Title: NAD+ metabolome of heart from PBS-injected male C57BL/6J mice

Male C57BL/6J mice aged 6–8 weeks were given daily intraperitoneal injections of phosphate-buffered saline for six days as controls in a nicotinamide riboside supplementation study. Hearts were freeze-clamped in liquid nitrogen under chloral hydrate anaesthesia. A targeted LC-MS/MS panel quantified NAD+, its precursors and phosphorylated forms, and its breakdown products, namely nicotinamide and its methylated and oxidized derivatives.

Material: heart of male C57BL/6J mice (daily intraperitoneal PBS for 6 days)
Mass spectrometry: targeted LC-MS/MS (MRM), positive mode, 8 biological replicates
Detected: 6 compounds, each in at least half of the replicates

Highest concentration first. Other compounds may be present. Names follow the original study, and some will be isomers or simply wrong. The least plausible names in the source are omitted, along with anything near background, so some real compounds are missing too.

NAD+
Nicotinamide [detected in 7 of 8]
NADP+
ADP-ribose
NMN
N1-Methyl-2-pyridone-5-carboxamide [detected in 7 of 8]